**Plasma metabolites in human patients with pigment gallstones (negative-mode LC-MS)**

Blood plasma was collected before gallbladder removal surgery from people with pigment gallstones and chronic cholecystitis, and it was profiled by untargeted reverse-phase liquid chromatography-mass spectrometry in negative ion mode. Pigment stones are built mainly from bilirubin salts, unlike the more common cholesterol stones. The study has no healthy comparison group.

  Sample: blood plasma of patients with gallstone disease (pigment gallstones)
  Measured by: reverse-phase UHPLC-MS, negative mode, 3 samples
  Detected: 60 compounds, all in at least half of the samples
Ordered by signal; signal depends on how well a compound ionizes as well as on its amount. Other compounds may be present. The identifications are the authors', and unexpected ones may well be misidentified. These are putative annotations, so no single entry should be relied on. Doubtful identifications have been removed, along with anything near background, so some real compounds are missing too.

Rank	Name	Seen in
1	LPC 16:0	3/3
2	LPC 18:2	3/3
3	LPC 18:0	3/3
4	LPC 18:1	3/3
5	Citric acid	3/3
6	LPC 20:4	3/3
7	p-Cresol sulfate	3/3
8	LPE 18:2	3/3
9	LPE 20:4	3/3
10	CMPF	3/3
11	Allopregnanolone sulfate	3/3
12	LPC 17:0	3/3
13	Androstenediol 3-sulfate	3/3
14	LPC 22:6	3/3
15	LPC 20:3	3/3
16	Phenol sulfate	3/3
17	Indoxyl sulfate	3/3
18	Glutamine	3/3
19	Glycochenodeoxycholic acid	3/3
20	LPE 18:1	3/3
21	Bilirubin	2/3
22	LPE 16:0	3/3
23	Tyrosine	3/3
24	Pseudouridine	3/3
25	LPC O-16:0	3/3
26	Cholic acid	3/3
27	2-Hydroxypalmitic acid	3/3
28	Glycochenodeoxycholic acid 3-sulfate	3/3
29	LPC P-16:0	3/3
30	Phenylacetylglutamine	3/3
31	LPC 20:5	3/3
32	Deoxycholic acid	3/3
33	Gluconic acid	3/3
34	Hydroxyphenyllactic acid	3/3
35	Sebacic acid	3/3
36	9,12,13-TriHOME	3/3
37	Glycocholic acid	3/3
38	Taurodeoxycholic acid	3/3
39	Lithocholic acid sulfate	3/3
40	Octadecanedioic acid	3/3
41	Androstane-3,17-diol 17-sulfate	3/3
42	Citrulline	3/3
43	2-Oxoglutaric acid	3/3
44	LPC 17:1	3/3
45	Dodecanedioic acid	3/3
46	2-Hydroxystearic acid	3/3
47	9-HODE	3/3
48	Hexadecanedioic acid	3/3
49	4-Vinylphenol sulfate	3/3
50	4-Methylcatechol sulfate	3/3
51	13-HODE	3/3
52	gamma-Glu-Leu	3/3
53	Tetradecanedioic acid	3/3
54	p-Cresol glucuronide	3/3
55	Tryptophan	3/3
56	Phenylalanine	3/3
57	Hydroquinone sulfate	3/3
58	Guaiacol sulfate	3/3
59	Cinnamoylglycine	3/3
60	3-(3-Hydroxyphenyl)propionic acid sulfate	2/3

Lysophosphatidylcholines, led by LPC 16:0 and LPC 18:2, dominate the signal in this ionisation mode. Several sulfated compounds produced partly by gut bacteria, such as p-cresol sulfate, phenol sulfate and indoxyl sulfate, rank high, alongside sulfated steroids and conjugated bile acids like glycochenodeoxycholic acid. Bilirubin is also detected.